Title: Lipids detected in positive ion mode in colon contents of uninfected C57BL/6 mice

Colon contents from uninfected male C57BL/6 mice were extracted and their lipids profiled by reverse-phase LC-MS/MS in positive ion mode. The material mixes dietary residue, gut bacteria and host-derived mucus and cells.

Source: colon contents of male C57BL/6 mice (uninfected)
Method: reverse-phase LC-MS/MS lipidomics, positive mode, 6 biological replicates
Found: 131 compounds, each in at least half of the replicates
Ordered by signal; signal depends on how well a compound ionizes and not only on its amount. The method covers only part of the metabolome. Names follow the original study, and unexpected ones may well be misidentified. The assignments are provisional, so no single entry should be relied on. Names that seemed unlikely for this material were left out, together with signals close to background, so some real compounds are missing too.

TG 18:2_18:2_18:2
TG 18:1_18:1_18:3
TG 16:0_18:2_18:2
Sphinganine
TG 16:0_18:1_18:2
TG 18:1_18:1_18:2
Sphingosine
PE 15:0_15:0
TG 16:0_18:1_18:1
DG 18:2_18:2
TG 18:1_18:1_18:1
TG 16:0_16:0_18:2
PE 15:0_16:0
SM 34:1;O2
LPC 16:0
DG 18:1_18:2
PC 34:1
LPC 18:0
PC 34:2
TG 16:0_16:0_18:1
PC 36:2
TG 16:0_18:2_18:3
PC 36:3
TG 18:0_18:1_18:1
PE 16:0_18:2
PE 15:0_18:1
Cer 18:0;O2/22:0
TG 18:1_18:2_20:1
PE 15:0_17:0
LPC 18:1
TG 16:0_16:1_18:2
LPC O-16:0
TG 18:2_18:2_20:1
HexCer 18:0;O2/16:0;O
PC O-32:0
PE 35:1
PC 36:4
LPC P-16:0
TG 18:1_18:2_20:0
DG 18:1_18:1
TG 18:2_18:3_18:3
SM 42:2;O2
LPC 18:2
PC 34:0
SM 40:1;O2
PC 14:0_16:0
TG 14:0_18:2_18:2
TG 16:0_16:0_16:1
PC 16:1_18:2
TG 18:1_18:1_20:0
PC O-32:1
PE 35:2
TG 14:0_16:0_18:2
TG 18:0_18:0_18:1
TG 18:2_18:3_20:1
PE 17:0_18:1
TG 16:0_18:3_18:3
PC 38:4
PC O-34:2
PE 18:0_18:1
PE 16:0_17:0
TG 18:2_18:2_22:0
MG 18:2
HexCer 18:1;O2/16:0;O
DG 16:0_18:1
PE P-16:0_16:0
PC P-36:4
TG 14:0_16:0_16:0
PC 38:5
TG 14:0_16:0_16:1
PC O-34:0
PC P-32:1
PC O-36:4
PC O-36:1
SM 36:1;O2
SM 42:0;O2
LPC O-18:0
DG 14:0_18:2
HexCer 18:1;O2/18:0;O
PC P-16:0_16:0
DG 16:0_18:0
PE 34:0
PC 36:5
SM 42:1;O2
SM 40:0;O2
PC 36:0
PE P-16:0_16:1
PG 16:0_16:0
PG 18:1_18:1
SM 32:1;O2
PG 16:0_16:1
PC O-36:0
PE P-18:0_22:6
PE P-18:1_22:6
PE P-16:0_22:4
DG 18:0_18:1
PC 38:2
PC O-38:6
PE O-38:6
SM 34:2;O2
CE 18:2
PE 16:0_22:6
PC O-36:2
PE P-18:0_16:0
PC P-36:2
MG 18:0
PE 38:3
SM 36:0;O2
HexCer 18:0;O2/22:0
DG 18:1_20:4
PG 18:1_18:2
PI 36:4
PI 38:3
HexCer 18:0;O2/18:0;O
CE 22:6
LPC 22:6
PC P-38:6
DG 18:0_18:0
PE 16:0_22:5
PE O-38:1
PI 36:3
PE P-18:0/18:0
PC 36:6
CE 18:1
SM 40:2;O2
PC 40:6
HexCer 18:1;O2/18:0
PI 36:1
HexCer 18:0;O2/24:1
SM 38:2;O2
PI 18:0_22:6

Triacylglycerols carrying linoleic (18:2) and oleic (18:1) chains dominate, as expected for dietary fat residue. The free sphingoid bases sphinganine and sphingosine rank high. The odd-chain PE 15:0_15:0 and PE 15:0_16:0 carry 15:0 chains typical of gut bacterial membranes.